Effect of Malus hupehensis leaf extract pretreatment on liver metabolites in carbon tetrachloride-injured mice (HILIC positive-ion LC-MS)

Mice were gavaged daily for ten days with Malus hupehensis leaf extract (1.68 g/kg) or saline, and all then received intraperitoneal carbon tetrachloride to cause acute liver injury. The leaves, used as a medicinal tea, are rich in the dihydrochalcones phlorizin and phloretin. Carbon tetrachloride damages hepatocytes through lipid peroxidation started by P450-generated radicals.

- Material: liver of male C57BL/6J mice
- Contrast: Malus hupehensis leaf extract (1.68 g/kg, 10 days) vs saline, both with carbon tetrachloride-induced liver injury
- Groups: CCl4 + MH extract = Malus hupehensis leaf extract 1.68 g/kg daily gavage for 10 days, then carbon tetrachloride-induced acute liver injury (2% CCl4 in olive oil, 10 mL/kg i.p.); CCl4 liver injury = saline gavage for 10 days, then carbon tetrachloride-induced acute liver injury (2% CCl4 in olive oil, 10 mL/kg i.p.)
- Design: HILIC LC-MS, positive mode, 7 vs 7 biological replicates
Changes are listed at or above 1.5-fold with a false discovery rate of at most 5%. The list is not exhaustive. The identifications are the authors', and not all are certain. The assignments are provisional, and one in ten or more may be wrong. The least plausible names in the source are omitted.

Of 91 compounds tested, 10 were higher and 10 lower in “CCl4 + MH extract” than in “CCl4 liver injury”.

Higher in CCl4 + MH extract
{"Molecule": "CDP-choline", "Factor": "2.5-fold"}
{"Molecule": "Leu-Gln", "Factor": "2.2-fold"}
{"Molecule": "Ile-His", "Factor": "2-fold"}
{"Molecule": "Carnosine", "Factor": "2-fold"}
{"Molecule": "Glycerophosphocholine", "Factor": "1.8-fold"}
{"Molecule": "Lys-Val", "Factor": "1.7-fold"}
{"Molecule": "PI 18:0_20:4", "Factor": "1.7-fold"}
{"Molecule": "Leu-Val", "Factor": "1.7-fold"}
{"Molecule": "Histidine", "Factor": "1.6-fold"}
{"Molecule": "Tyrosine", "Factor": "1.6-fold"}

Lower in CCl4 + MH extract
{"Name": "Trimethylamine N-oxide", "Factor": "2.4-fold"}
{"Name": "2-Aminoadipic acid", "Factor": "2.3-fold"}
{"Name": "5-Aminovaleric acid betaine", "Factor": "2.3-fold"}
{"Name": "Isobutyrylcarnitine", "Factor": "1.9-fold"}
{"Name": "LPC 14:0", "Factor": "1.8-fold"}
{"Name": "CAR 2:0", "Factor": "1.7-fold"}
{"Name": "Kynurenine", "Factor": "1.7-fold"}
{"Name": "CAR 18:1", "Factor": "1.7-fold"}
{"Name": "3-Methylhistidine", "Factor": "1.6-fold"}
{"Name": "Saccharopine", "Factor": "1.6-fold"}

CDP-choline and glycerophosphocholine are higher with the extract, as are several dipeptides (Leu-Gln, Ile-His, Lys-Val, Leu-Val) and carnosine. Lower rows include the lysine-degradation intermediates saccharopine and 2-aminoadipic acid, trimethylamine N-oxide and several acylcarnitines. Livers of extract-fed mice may also contain compounds absorbed from the extract itself.